# Phospholipid species identified in cultured primary rat cardiomyocytes

Primary cardiomyocytes from rat were cultured, moved to serum-free medium and exposed to SIN-1, a compound that releases peroxynitrite and so causes mild nitroxidative stress, for periods from minutes to overnight. Lipids were extracted with an antioxidant present and analysed by reversed-phase liquid chromatography–tandem mass spectrometry in negative ion mode. Phospholipid species were assigned from their fragmentation spectra, which reveal the head-group class and the two fatty acyl chains. The list names the species found across all samples together.

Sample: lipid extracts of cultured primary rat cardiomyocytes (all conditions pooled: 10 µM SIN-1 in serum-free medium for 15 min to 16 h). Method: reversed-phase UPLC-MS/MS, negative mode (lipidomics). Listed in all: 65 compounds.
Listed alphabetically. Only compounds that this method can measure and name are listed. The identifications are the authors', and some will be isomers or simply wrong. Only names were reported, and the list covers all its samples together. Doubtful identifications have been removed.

  PA 16:0_18:1
  PA 16:0_18:2
  PA 18:0_18:1
  PC 16:0_16:0
  PC 16:0_16:1
  PC 16:0_18:0
  PC 16:0_18:1
  PC 16:0_18:2
  PC 16:0_20:3
  PC 16:0_20:4
  PC 16:0_22:4
  PC 16:0_22:5
  PC 16:0_22:6
  PC 16:1_18:1
  PC 16:1_18:2
  PC 16:1_20:4
  PC 18:0_18:1
  PC 18:0_18:2
  PC 18:0_20:3
  PC 18:0_20:4
  PC 18:0_22:4
  PC 18:1_18:1
  PC 18:1_18:2
  PC 18:1_20:4
  PC 18:1_22:6
  PC 18:2_18:2
  PC 18:2_20:4
  PC O-16:0_20:4
  PC P-16:0_18:1
  PC P-16:0_18:2
  PC P-16:0_20:4
  PC P-16:0_22:6
  PE 16:0_18:1
  PE 16:0_18:2
  PE 16:0_20:3
  PE 16:0_20:4
  PE 16:0_22:4
  PE 16:0_22:5
  PE 16:0_22:6
  PE 18:0_18:2
  PE 18:0_20:3
  PE 18:0_20:4
  PE 18:0_22:4
  PE 18:0_22:5
  PE 18:0_22:6
  PE 18:1_18:2
  PE 18:1_20:4
  PE 18:1_22:6
  PE P-16:0_22:6
  PE P-18:0_18:1
  PE P-18:0_18:2
  PE P-18:0_22:6
  PI 16:0_20:4
  PI 18:0_18:1
  PI 18:0_18:2
  PI 18:0_20:3
  PI 18:0_20:4
  PS 16:0_18:1
  PS 18:0_18:1
  PS 18:0_18:2
  PS 18:0_20:3
  PS 18:0_20:4
  PS 18:0_22:4
  PS 18:0_22:5
  PS 18:0_22:6

The species span phosphatidic acid, phosphatidylcholine, phosphatidylethanolamine, phosphatidylinositol and phosphatidylserine, including ether-linked and plasmalogen (P-) forms of PC and PE. Many carry polyunsaturated chains such as arachidonate (20:4), docosapentaenoate (22:5) and docosahexaenoate (22:6). These chains are the main targets of lipid peroxidation, which is relevant to the oxidative treatment. Chain pairs are written with an underscore because their positions on the glycerol backbone were not assigned.